## CAR 8:0;OH

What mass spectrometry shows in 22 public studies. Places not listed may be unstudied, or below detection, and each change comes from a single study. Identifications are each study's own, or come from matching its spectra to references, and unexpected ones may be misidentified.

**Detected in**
blood plasma (Homo sapiens)  7 studies
urine (Homo sapiens)  3 studies
blood serum (Homo sapiens)  3 studies
blood serum (Mus musculus)  2 studies
brain (Mus musculus)  2 studies
patient-derived xenograft tumor (Homo sapiens with Mus musculus)  1 study
breast tumor (Homo sapiens)  1 study
glioblastoma xenograft (Homo sapiens with Mus musculus)  1 study
colon (Macaca fascicularis)  1 study
gastrocnemius muscle (Mus musculus)  1 study
blood plasma (Mus musculus)  1 study
placenta (Mus musculus)  1 study
fetal serum (Mus musculus)  1 study
quadriceps muscle (Mus musculus)  1 study
striatum (Mus musculus)  1 study
liver (Mus musculus)  1 study

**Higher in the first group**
blood serum of 87-week-old female C57BL/6J mice; calorie restriction (fasted overnight) vs ad libitum feeding (not fasted): 1.6x (n=8)
brain tissue (cortex, hippocampus and thalamus) of male C57BL/6J mice; stroke ipsilateral vs sham, 2 weeks: 2.2x (n=6)
xenografts in Swiss nude mice of an IACS-010759-responsive patient-derived ER+ breast cancer bone metastasis model; IACS-010759 vs untreated, IACS-responsive PDX: 2.6x (n=5)